## FA 17:1

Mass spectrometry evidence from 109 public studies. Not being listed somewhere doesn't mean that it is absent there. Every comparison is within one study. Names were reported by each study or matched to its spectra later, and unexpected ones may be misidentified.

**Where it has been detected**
blood plasma (Homo sapiens): 20 studies
blood serum (Homo sapiens): 12 studies
blood serum (Mus musculus): 9 studies
feces (Homo sapiens): 5 studies
feces (Mus musculus): 4 studies
liver (Mus musculus): 4 studies
head (Drosophila melanogaster): 2 studies
cecal contents (Gallus gallus): 2 studies
breast milk (Homo sapiens): 2 studies
hepatocellular carcinoma (Mus musculus): 2 studies
cecal contents (Mus musculus): 2 studies
blood plasma (Mus musculus): 2 studies
quadriceps muscle (Mus musculus): 2 studies
brain (Mus musculus): 2 studies
blood serum (Rattus norvegicus): 2 studies
colostrum (Bos taurus): 1 study
rumen fluid (Bos taurus): 1 study
blood serum (Bos taurus): 1 study
blood plasma (Canis lupus familiaris): 1 study
feces (Capra hircus): 1 study
whole body (Drosophila melanogaster): 1 study
hepatopancreas (Eriocheir sinensis): 1 study
cultured cells (Escherichia coli): 1 study
feces (Felis catus): 1 study
HEK293 cells (Homo sapiens): 1 study
blood (Homo sapiens): 1 study
HEK293T cells (Homo sapiens): 1 study
colostrum (Homo sapiens): 1 study
PC-3M cells (Homo sapiens): 1 study
skin (Homo sapiens): 1 study
patient-derived xenograft tumor (Homo sapiens with Mus musculus): 1 study
breast tumor (Homo sapiens): 1 study
meconium (Homo sapiens): 1 study
MCF-7 cells (Homo sapiens): 1 study
MDA-MB-231 cells (Homo sapiens): 1 study
esophageal squamous cell carcinoma cells (Homo sapiens): 1 study
glioblastoma xenograft (Homo sapiens with Mus musculus): 1 study
pancreas (Homo sapiens): 1 study
Panc 10.05 cells (Homo sapiens): 1 study
ISE6 cells (Ixodes scapularis): 1 study
ISE6 cells (Ixodes scapularis with Anaplasma phagocytophilum): 1 study
ISE6 cells (Ixodes scapularis with Borrelia burgdorferi): 1 study
ISE6 cells (Ixodes scapularis with Rickettsia buchneri): 1 study
colon (Macaca fascicularis): 1 study
epidermis (Mus musculus): 1 study
feces (Mus musculus with Chlamydia muridarum): 1 study
colon contents (Mus musculus): 1 study
intestinal contents (Mus musculus): 1 study
tear fluid (Mus musculus): 1 study
MSIE cells (Mus musculus): 1 study
gastrocnemius muscle (Mus musculus): 1 study
intestine (Mus musculus): 1 study
lung (Mus musculus): 1 study
epididymal white adipose tissue (Mus musculus): 1 study
skeletal muscle (Mus musculus): 1 study
visceral white adipose tissue (Mus musculus): 1 study
embryonic stem cells (Mus musculus): 1 study
prostate (Mus musculus): 1 study
placenta (Mus musculus): 1 study
fetal serum (Mus musculus): 1 study
cerebral cortex (Mus musculus): 1 study
brown adipose tissue (Mus musculus): 1 study
embryonic fibroblasts (Mus musculus): 1 study
retina (Mus musculus): 1 study
striatum (Mus musculus): 1 study
heart (Mus musculus): 1 study
colonic contents (Ovis aries): 1 study
cecal content (Rattus norvegicus): 1 study
cultured cells (Saccharomyces cerevisiae): 1 study
cultured cells (Salmonella enterica): 1 study
blood serum (Sus scrofa): 1 study
feces (Sus scrofa): 1 study
backfat (Sus scrofa): 1 study
heart (Sus scrofa): 1 study
anammox biofilm (microbial community): 1 study
supragingival dental plaque (microbial community with Homo sapiens): 1 study

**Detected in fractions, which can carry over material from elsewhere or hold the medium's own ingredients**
cultured cells, membranes (Escherichia coli): 1 study

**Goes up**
acute GVHD onset vs no GVHD (day 90), allogeneic stem cell transplant recipients, in human EDTA blood plasma from adults in HLA-identical sibling stem cell transplant pairs: 1.7× (n=26)
transplant recipients at acute GVHD onset vs healthy sibling donors, in human EDTA blood plasma from adults in HLA-identical sibling stem cell transplant pairs: 1.6× (n=26)
calorie restriction (fasted overnight) vs ad libitum feeding (not fasted), in blood serum of 87-week-old female C57BL/6J mice: 2.3× (n=8)
calorie restriction in two meals (fasted overnight) vs ad libitum feeding (not fasted), in blood serum of 87-week-old female C57BL/6J mice: 1.8× (n=8)
8 h time-restricted feeding (fasted overnight) vs ad libitum feeding (not fasted), in blood serum of 87-week-old female C57BL/6J mice: 1.6× (n=7)
alimentary small cell lymphoma vs healthy, in feces of pet cats: 3.4× (n=11)
inflammatory bowel disease vs healthy controls, in human feces: 4.4× (n=43)
KMT9α siRNA knockdown vs control siRNA (72 h), in human PC-3M prostate cancer cells: 1.9× (n=6)
Hi-MYC vs wild type, both on control diet, in dorsolateral prostate lobes of 24-week-old FVB mice: 3.1× (n=6)
Hi-MYC vs wild type, both on high-fat diet, in dorsolateral prostate lobes of 24-week-old FVB mice: 3.1× (n=6)
acute wound edge day 7 vs unwounded skin, in skin biopsies from the lower leg of older human adults: 3.3× (n=13)
acute wound edge day 7 vs day 1, in skin biopsies from the lower leg of older human adults: 2.7× (n=13)

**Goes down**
lactating cows vs heifers, both under normal conditions, in blood serum of Holstein dairy cattle: 1.5× (n=6)
end-stage renal disease vs healthy, in blood serum of adults: 1.7× (n=68)
antibiotic treatment vs untreated, in feces of female C57BL/6J mice: 3.2× (n=8)
methylation-defective PKM2 (3RK) vs wild-type PKM2, both re-expressed in PKM2 knockout cells, in human MCF-7 breast cancer cells: 1.6× (n=4)
PDAC tumor vs non-tumor pancreatic tissue, in pancreatic tissue from patients with pancreatic ductal adenocarcinoma: 3.4× (n=33)
summer heat stress vs normal period, lactating cows, in rumen fluid of lactating Holstein cows: 2.6× (n=6)
lactating cows vs growing heifers, normal period, in rumen fluid of lactating Holstein cows vs rumen fluid of Holstein growing heifers: 2.4× (n=6)

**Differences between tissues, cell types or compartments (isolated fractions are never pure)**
ipsilateral vs contralateral hemisphere, 4 weeks after stroke, in brain tissue (cortex, hippocampus and thalamus) of male C57BL/6J mice: 1.7× higher (n=7)